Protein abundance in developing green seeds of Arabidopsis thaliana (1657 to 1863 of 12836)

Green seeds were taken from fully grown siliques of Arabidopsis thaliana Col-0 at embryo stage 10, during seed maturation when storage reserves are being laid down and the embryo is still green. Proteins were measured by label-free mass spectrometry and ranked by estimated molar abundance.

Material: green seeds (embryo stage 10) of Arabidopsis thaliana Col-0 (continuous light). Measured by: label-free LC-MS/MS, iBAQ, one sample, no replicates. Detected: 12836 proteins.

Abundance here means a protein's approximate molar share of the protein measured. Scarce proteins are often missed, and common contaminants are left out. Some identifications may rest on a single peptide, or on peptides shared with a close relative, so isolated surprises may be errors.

rank	gene	protein_name	amount (ppm)
1657	At4g39280	Phenylalanine--tRNA ligase alpha subunit, cytoplasmic	90
1658	AAE7	Acetate/butyrate--CoA ligase AAE7, peroxisomal	90
1659	PDCB1	PLASMODESMATA CALLOSE-BINDING PROTEIN 1	90
1660	PSRP5	Large ribosomal subunit protein cL37	90
1661	RZ1A	Glycine-rich RNA-binding protein RZ1A	90
1662	GLDH	L-galactono-1,4-lactone dehydrogenase, mitochondrial	90
1663	At3g07320	glucan endo-1,3-beta-D-glucosidase	90
1664	FBA1	Fructose-bisphosphate aldolase 1, chloroplastic	90
1665	TIC40	Protein TIC 40, chloroplastic	89
1666	rpl2-A	Large ribosomal subunit protein uL2cz/uL2cy	89
1667	ACC1	Acetyl-CoA carboxylase 1	89
1668	EMB1027	Arginine--tRNA ligase, chloroplastic/mitochondrial	89
1669	BXL6	Probable beta-D-xylosidase 6	89
1670	At3g51050	FG-GAP repeat-containing protein	89
1671	PGL3	6-phosphogluconolactonase 3, chloroplastic	89
1672	MPPalpha2	Probable mitochondrial-processing peptidase subunit alpha-2, chloroplastic/mitochondrial	89
1673	At5g14910	AT5g14910/F2G14_30	89
1674	At3g02480	Stress-induced protein KIN2-like	89
1675	At1g65820	Glutathione S-transferase 3, mitochondrial	89
1676	BRR2A	DExH-box ATP-dependent RNA helicase DExH12	89
1677	CXE12	Probable carboxylesterase 12	88
1678	At1g42480	TLR4 regulator/MIR-interacting MSAP protein	88
1679	DCI1	Delta(3,5)-Delta(2,4)-dienoyl-CoA isomerase, peroxisomal	88
1680	PXG4	Probable peroxygenase 4	88
1681	At3g60810	(thale cress) hypothetical protein	88
1682	At1g72230	(thale cress) hypothetical protein	88
1683	CSN5A	COP9 signalosome complex subunit 5a	88
1684	At3g13860	Chaperonin CPN60-like 2, mitochondrial	88
1685	At4g25900	glucose-6-phosphate 1-epimerase	88
1686	HOP1	Hsp70-Hsp90 organizing protein 1	88
1687	RAE1	Protein RAE1	87
1688	HSP90-1	Heat shock protein 90-1	87
1689	At2g29340	Tropinone reductase homolog At2g29340	87
1690	At1g33490	E3 ubiquitin-protein ligase	87
1691	At1g16790	At1g16790	87
1692	DEK4	DEK domain-containing chromatin-associated protein 4	87
1693	AT1G15140		87
1694	FLA5	Fasciclin-like arabinogalactan protein 5	87
1695	At2g44790	Uclacyanin-2	87
1696	RPS20	Small ribosomal subunit protein bS20c	87
1697	rps3	Small ribosomal subunit protein uS3c	87
1698	At5g01670	At5g01670	86
1699	At3g05500	REF/SRPP-like protein At3g05500	86
1700	At3g46220	E3 UFM1-protein ligase 1 homolog	86
1701	P4H1	Prolyl 4-hydroxylase 1	86
1702	At1g43190	Polypyrimidine tract-binding protein homolog 3	86
1703	SCRL14	Putative defensin-like protein 234	86
1704	TRX4	Thioredoxin H4	86
1705	At2g43670	Putative beta-1,3-glucanase, C terminal	86
1706	CDI	Protein CDI	86
1707	ARD3	Acireductone dioxygenase 3	86
1708	At2g16760	Calcium-dependent phosphotriesterase superfamily protein	86
1709	C50	Chaperone protein dnaJ 50	86
1710	LAC5	Laccase-5	86
1711	At4g23670	Bet v I/Major latex protein domain-containing protein	86
1712	FTSZ2-2	Cell division protein FtsZ homolog 2-2, chloroplastic	86
1713	FUM2	Fumarate hydratase 2	85
1714	P4H2	Prolyl 4-hydroxylase 2	85
1715	PDIL5-4	Protein disulfide-isomerase 5-4	85
1716	AT5G19290		85
1717	At3g57050	Cystathionine beta-lyase, chloroplastic	85
1718	CYN	Cyanate hydratase	85
1719	MORF8	Multiple organellar RNA editing factor 8, chloroplastic/mitochondrial	85
1720	NIT3	Nitrilase 3	85
1721	AT5G65760		85
1722	AT1G29250		85
1723	At4g23560	Endoglucanase 20	85
1724	TPT	Triose phosphate/phosphate translocator TPT, chloroplastic	85
1725	At5g63250	X8 domain-containing protein	85
1726	ERDJ2A	DnaJ protein ERDJ2A	84
1727	HCAR	7-hydroxymethyl chlorophyll a reductase, chloroplastic	84
1728	GEP	Probable glutamyl endopeptidase, chloroplastic	84
1729	SPS1	Sucrose-phosphate synthase 1	84
1730	ABCI6	ABC transporter I family member 6, chloroplastic	84
1731	PRF5	Profilin-5	84
1732	NHL1	NDR1/HIN1-like protein 1	84
1733	GRF2	14-3-3-like protein GF14 omega	84
1734	CGR2	Probable pectin methylesterase CGR2	84
1735	At3g24068	Uncharacterized protein	84
1736	At1g18720	At1g18720/F6A14_17	84
1737	JAL35	Jacalin-related lectin 35	84
1738	At1g09490	NAD-dependent epimerase/dehydratase domain-containing protein	84
1739	RPS3C	Small ribosomal subunit protein uS3x	84
1740	PEN6	Seco-amyrin synthase	83
1741	TOL1	TOM1-like protein 1	83
1742	DRG3	Developmentally-regulated G-protein 3	83
1743	RPS1	Small ribosomal subunit protein bS1c	83
1744	At3g18860	Transducin family protein / WD-40 repeat family protein	83
1745	MSR2	Protein MANNAN SYNTHESIS-RELATED 2	83
1746	PLDDELTA	Phospholipase D delta	83
1747	AT5G05480		83
1748	IBR3	Probable acyl-CoA dehydrogenase IBR3	83
1749	FAX2	Protein FATTY ACID EXPORT 2, chloroplastic	83
1750	PDIL2-2	Protein disulfide-isomerase like 2-2	83
1751	At5g55410	(thale cress) hypothetical protein	83
1752	At1g76010	Uncharacterized protein At1g76010	83
1753	NAD-ME1	NAD-dependent malic enzyme 1, mitochondrial	83
1754	At5g16450	Putative 4-hydroxy-4-methyl-2-oxoglutarate aldolase 2	82
1755	MCD1	Protein MULTIPLE CHLOROPLAST DIVISION SITE 1	82
1756	DHAPRD	Glycerol-3-phosphate dehydrogenase [NAD(+)] 1, chloroplastic	82
1757	OEP161	Outer envelope pore protein 16-1, chloroplastic	82
1758	GGP1	Gamma-glutamyl peptidase 1	82
1759	CRD1	Magnesium-protoporphyrin IX monomethyl ester [oxidative] cyclase, chloroplastic	82
1760	At1g07080	At1g07080/F10K1_15	82
1761	AMY3	Alpha-amylase 3, chloroplastic	82
1762	PAE12	Pectin acetylesterase 12	82
1763	OEP163	Outer envelope pore protein 16-3, chloroplastic/mitochondrial	82
1764	CAD5	Cinnamyl alcohol dehydrogenase 5	82
1765	HSBP	Heat shock factor-binding protein	82
1766	NLP3	Omega-amidase, chloroplastic	81
1767	DDB1A	DNA damage-binding protein 1a	81
1768	AT4G14420		81
1769	APS2	ATP sulfurylase 2	81
1770	ABCF1	ABC transporter F family member 1	81
1771	WHY1	Single-stranded DNA-binding protein WHY1, chloroplastic	81
1772	At1g18270	Ketose-bisphosphate aldolase class-II family protein	81
1773	rpl16	Large ribosomal subunit protein uL16c	81
1774	At5g09620	Octicosapeptide/Phox/Bem1p family protein	81
1775	TGG1	Myrosinase 1	81
1776	ARPN	Basic blue protein	81
1777	P58IPK	DnaJ protein P58IPK homolog	81
1778	STIC2	Nucleoid-associated protein At2g24020, chloroplastic	81
1779	BOB1	Protein BOBBER 1	81
1780	LTA3	Dihydrolipoyllysine-residue acetyltransferase component 1 of pyruvate dehydrogenase complex, mitochondrial	81
1781	PAB	Protein IN CHLOROPLAST ATPASE BIOGENESIS, chloroplastic	81
1782	UKL2	Uridine/cytidine kinase UKL1, chloroplastic	80
1783	RCE1	NEDD8-conjugating enzyme Ubc12	80
1784	AT5G46020		80
1785	JOX1	Jasmonate-induced oxygenase 1	80
1786	PER64	Peroxidase 64	80
1787	PK	Pyridoxal kinase	80
1788	RPS17	Small ribosomal subunit protein uS17c	80
1789	FER3	Ferritin-3, chloroplastic	80
1790	LGALDH	L-galactose dehydrogenase	80
1791	GAPA2	Glyceraldehyde-3-phosphate dehydrogenase GAPA2, chloroplastic	80
1792	At5g09300	2-oxoisovalerate dehydrogenase subunit alpha 2, mitochondrial	80
1793	At4g04200	Signal peptidase complex subunit 2	80
1794	At1g67280	Probable lactoylglutathione lyase, chloroplastic	80
1795	At1g02700	(thale cress) hypothetical protein	80
1796	CYS1	Cysteine proteinase inhibitor 1	80
1797	ECR1	NEDD8-activating enzyme E1 catalytic subunit	80
1798	HMGB4	High mobility group B protein 4	80
1799	GLIP6	GDSL esterase/lipase 6	80
1800	GLDP2	Glycine dehydrogenase (decarboxylating) 2, mitochondrial	80
1801	PSAK	Photosystem I reaction center subunit psaK, chloroplastic	80
1802	At5g43830	DUF3700 domain-containing protein	80
1803	RAPTOR1	Regulatory-associated protein of TOR 1	80
1804	PRA1B2	PRA1 family protein B2	79
1805	PYR4	Dihydroorotase, mitochondrial	79
1806	DRG1	Developmentally-regulated G-protein 1	79
1807	At1g21680	DPP6 N-terminal domain-like protein	79
1808	GSTL3	Glutathione S-transferase L3	79
1809	At5g13560	At5g13560	79
1810	AT5G54760		79
1811	CWINV4	Beta-fructofuranosidase, insoluble isoenzyme CWINV4	79
1812	RPS12A	Small ribosomal subunit protein eS12z	79
1813	COX5B-2	Cytochrome c oxidase subunit 5b-2, mitochondrial	79
1814	THA1	Low-specificity L-threonine aldolase 1	79
1815	SQD1	UDP-sulfoquinovose synthase, chloroplastic	79
1816	DRP1E	Phragmoplastin DRP1E	78
1817	SARD4	Protein SAR DEFICIENT 4	78
1818	At2g05830	Methylthioribose-1-phosphate isomerase	78
1819	CHLM	Magnesium protoporphyrin IX methyltransferase, chloroplastic	78
1820	DCP5	Protein decapping 5	78
1821	NHL3	NDR1/HIN1-like protein 3	78
1822	CLO	110 kDa U5 small nuclear ribonucleoprotein component CLO	78
1823	CLB	Calcium-dependent lipid-binding protein	78
1824	AT2G18740		78
1825	At2g38710	Uncharacterized protein At2g38710	78
1826	AHA11	ATPase 11, plasma membrane-type	78
1827	MBS2	Protein METHYLENE BLUE SENSITIVITY 2	78
1828	PDC2	Pyruvate decarboxylase 2	78
1829	RNS3	Ribonuclease 3	78
1830	AAE13	Malonate--CoA ligase	78
1831	At5g20060	Alpha/beta-Hydrolases superfamily protein	78
1832	ALS	Acetolactate synthase, chloroplastic	78
1833	RPL7D	Large ribosomal subunit protein uL30w	77
1834	TPL	Protein TOPLESS	77
1835	CAM6	Calmodulin-6	77
1836	BAG4	BAG family molecular chaperone regulator 4	77
1837	PSBT	Photosystem II 5 kDa protein, chloroplastic	77
1838	VIP3	WD repeat-containing protein VIP3	77
1839	At5g66780	(thale cress) hypothetical protein	77
1840	At2g01220	Uncharacterized protein At2g01220	77
1841	OXP1	5-oxoprolinase 1	77
1842	SLY1	SEC1 family transport protein SLY1	77
1843	KLCR1	Protein KINESIN LIGHT CHAIN-RELATED 1	77
1844	At5g44360	Berberine bridge enzyme-like 23	77
1845	STT3B	Dolichyl-diphosphooligosaccharide--protein glycosyltransferase subunit STT3B	77
1846	ABCF4	ABC transporter F family member 4	77
1847	GDPDL5	Glycerophosphodiester phosphodiesterase GDPDL5	77
1848	CHLI1	Magnesium-chelatase subunit ChlI-1, chloroplastic	77
1849	AOC4	Allene oxide cyclase 4, chloroplastic	77
1850	UCRQ-2	Cytochrome b-c1 complex subunit 8-2, mitochondrial	76
1851	HEME1	Uroporphyrinogen decarboxylase 1, chloroplastic	76
1852	IMDH2	3-isopropylmalate dehydrogenase 2, chloroplastic	76
1853	HIR4	Hypersensitive-induced response protein 4	76
1854	ILL2	IAA-amino acid hydrolase ILR1-like 2	76
1855	SHM3	Serine hydroxymethyltransferase 3, chloroplastic	76
1856	ALDH3F1	Aldehyde dehydrogenase family 3 member F1	76
1857	HCF164	Thioredoxin-like protein HCF164, chloroplastic	76
1858	MGL	Methionine gamma-lyase	76
1859	At1g52730	Serine-threonine kinase receptor-associated protein	76
1860	BGAL8	Beta-galactosidase 8	76
1861	ERD10	Dehydrin ERD10	76
1862	At4g40042	Signal peptidase complex subunit 1	76
1863	ENO3	Cytosolic enolase 3	76